# Metabolites identified in human feces by untargeted LC-MS

Stool samples were collected from people with both hyperlipidemia and periodontitis and from healthy volunteers, then extracted with cold methanol and analysed by untargeted reverse-phase liquid chromatography–mass spectrometry. The study asks how gut bacteria and their metabolites might link high blood lipids to gum and bone inflammation. It focuses on the commensal Odoribacter splanchnicus and on β-guanidinopropionic acid, a creatine analogue the authors propose acts through the TLR4 inflammatory pathway.

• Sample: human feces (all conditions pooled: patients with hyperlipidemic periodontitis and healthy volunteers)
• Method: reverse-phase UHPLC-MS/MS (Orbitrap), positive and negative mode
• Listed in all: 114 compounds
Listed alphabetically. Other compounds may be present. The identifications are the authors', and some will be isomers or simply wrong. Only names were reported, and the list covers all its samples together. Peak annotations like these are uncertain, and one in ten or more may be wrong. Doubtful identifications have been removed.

• 1-Methyladenosine
• 3-Methylhistidine
• 5'-Methylthioadenosine
• 5-Aminopentanoic acid
• Adenine
• Ala-Lys
• Apigenin
• Arg-Ala
• Arg-Phe
• Arg-Val
• Arginine
• Asn-Lys
• Asn-Thr
• Asn-Val
• CAR 10:0
• CAR 12:0
• CAR 18:0
• CAR 2:0
• CAR 8:0
• Carnitine
• Choline
• Creatine
• Cytidine
• Cytosine
• Deoxyadenosine
• Deoxyinosine
• DG 18:2_18:2
• EPA
• FA 18:3
• GABA
• Gln-Arg
• Gln-Leu
• Gln-Lys
• Gln-Thr
• Glu-Glu
• Gly-Lys
• Gly-Pro
• Glycocholic acid
• Guanine
• His-Val
• Histamine
• Histidine
• Ile-Ala
• Ile-Arg
• Ile-Asn
• Ile-Pro
• Imidazoleacetic acid
• Indican
• Isodeoxycholic acid
• Isoleucine
• Lactose
• Leu-Leu
• Leu-Pro
• Leu-Val
• LPC 16:0
• Lys-Ala
• Lys-Asn
• Lys-Pro
• Lys-Val
• Lysine
• Maltotriose
• Met-Val
• MG 16:0
• MG 18:2
• N-Acetylcadaverine
• N-Acetylgalactosamine
• N-Acetylputrescine
• N6,N6,N6-Trimethyllysine
• N6-Acetyllysine
• Nicotinic acid
• PC 16:0_18:2
• Phe-Ile
• Phe-Met
• Phe-Phe
• Phe-Pro
• Phe-Ser
• Phe-Val
• Phenethylamine
• Phenylalanine
• Pheophorbide A
• Pipecolic acid
• Pro-Ala
• Pro-Asp
• Pro-Hyp
• Pro-Met
• Pyridoxal
• Pyridoxamine
• Riboflavin
• Ser-Thr
• Serotonin
• Sphinganine
• Sphingosine
• Stachydrine
• Stearoyl ethanolamide
• Stercobilin
• Thiamine
• Thr-Ala
• Thr-Pro
• Thr-Thr
• Thr-Val
• Threonine
• Trigonelline
• Trimethylamine N-oxide
• Tryptophan
• Tyr-Leu
• Tyr-Pro
• Tyr-Val
• Tyrosine
• Urobilin
• Urocanic acid
• Val-Ala
• Val-Gly
• Val-Pro
• Valine

Many of the names point to the gut microbes and diet. Stercobilin and urobilin come from bacterial breakdown of bilirubin, isodeoxycholic acid is a bacterially modified bile acid, and indican derives from microbial indole. Plant-derived compounds such as apigenin, pheophorbide A, trigonelline and stachydrine also appear alongside many short peptides, and the residue order within a dipeptide is hard to pin down by mass spectrometry alone.